**Root metabolites of alfalfa (Medicago sativa) cultivar Ganon 3 one day after rewatering following drought**

Seedlings of the drought-sensitive alfalfa cultivar Ganon 3 were droughted for 7 days, until soil relative water content reached 12-15%. They were then rewatered for 1 day to 70-80%. Their roots were compared with those of plants sampled at the end of the drought, using untargeted reverse-phase UPLC-QTOF mass spectrometry in positive ion mode.

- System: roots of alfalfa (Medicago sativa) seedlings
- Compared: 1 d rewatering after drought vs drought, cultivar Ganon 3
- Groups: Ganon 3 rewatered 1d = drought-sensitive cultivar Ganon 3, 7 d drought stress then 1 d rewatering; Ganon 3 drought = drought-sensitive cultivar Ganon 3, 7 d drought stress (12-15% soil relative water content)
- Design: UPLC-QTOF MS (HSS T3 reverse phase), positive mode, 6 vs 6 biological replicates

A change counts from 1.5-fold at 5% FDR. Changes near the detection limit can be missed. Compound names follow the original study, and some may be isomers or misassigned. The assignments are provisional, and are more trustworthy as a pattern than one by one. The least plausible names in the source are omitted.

Of 25 compounds compared, 7 were higher and 3 lower in “Ganon 3 rewatered 1d” than in “Ganon 3 drought”.

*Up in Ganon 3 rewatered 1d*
- Formononetin 7-O-(6-O-malonyl-beta-glucoside) — 17×, q=2e-12
- Ononin — 8.6×, q=2e-12
- Medicarpin — 7.3×, q=8e-10
- Pyroglutamic acid — 5.8×, q=2e-11
- Liquiritigenin — 3.8×, q=1e-07
- LPE 18:2 — 3.5×, q=2e-05
- Medicocarpin — 1.7×, q=4e-07

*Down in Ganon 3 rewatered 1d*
- Hypoxanthine — 2.9×, q=3e-09
- Guanine — 2×, q=1e-07
- 9-OxoODE — 1.5×, q=2e-05

Rewatering brings a steep rise in isoflavonoids (formononetin malonylglucoside, ononin and the pterocarpan medicarpin) and in the flavanone liquiritigenin. The purines hypoxanthine and guanine, which accumulated under drought, decline.